DG 40:7

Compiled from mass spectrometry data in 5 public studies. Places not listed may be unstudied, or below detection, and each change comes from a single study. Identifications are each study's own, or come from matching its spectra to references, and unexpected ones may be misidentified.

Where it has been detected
• heart left ventricle (Homo sapiens)  1 study
• neuroblastoma PDX-derived organoid cells (Homo sapiens)  1 study
• breast milk (Homo sapiens)  1 study
• gastrocnemius muscle (Mus musculus)  1 study

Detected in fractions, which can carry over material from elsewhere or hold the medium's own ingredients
• hepatocytes, lipid droplets (Mus musculus)  1 study